## Deoxynivalenol versus water on spikelets of a near-isogenic wheat line (Triticum aestivum) after 12 h

Deoxynivalenol (DON) is a Fusarium mycotoxin that inhibits protein synthesis on eukaryotic ribosomes and promotes the spread of Fusarium head blight in wheat. This line is one of four near-isogenic lines derived from a resistant and a susceptible parent. The lines differ in which of the resistance loci Fhb1 and Qfhs.ifa-5A they carry. Central spikelets of flowering ears received 1 mg DON in total, or water, and the treated ear section was harvested 12 h later for GC-MS profiling.

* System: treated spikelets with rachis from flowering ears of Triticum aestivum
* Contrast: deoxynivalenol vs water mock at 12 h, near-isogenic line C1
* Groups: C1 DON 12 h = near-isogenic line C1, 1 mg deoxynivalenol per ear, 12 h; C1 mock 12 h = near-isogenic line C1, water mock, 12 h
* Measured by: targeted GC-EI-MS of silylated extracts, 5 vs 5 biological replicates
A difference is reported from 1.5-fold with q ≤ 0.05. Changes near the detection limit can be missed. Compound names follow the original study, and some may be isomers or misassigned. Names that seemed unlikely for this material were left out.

Of 48 compounds compared, 5 were higher and 2 lower in “C1 DON 12 h” than in “C1 mock 12 h”.

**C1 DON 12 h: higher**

| compound | factor |
| --- | --- |
| Ornithine | 4.2x |
| Lysine | 3.4x |
| Isoleucine | 2.7x |
| Tyrosine | 1.8x |
| Valine | 1.7x |

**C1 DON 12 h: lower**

| compound | factor |
| --- | --- |
| Fructose 6-phosphate | 1.9x |
| Spermidine | 1.9x |

Within half a day, ornithine, lysine, isoleucine, valine and tyrosine rise. Fructose 6-phosphate and the polyamine spermidine fall.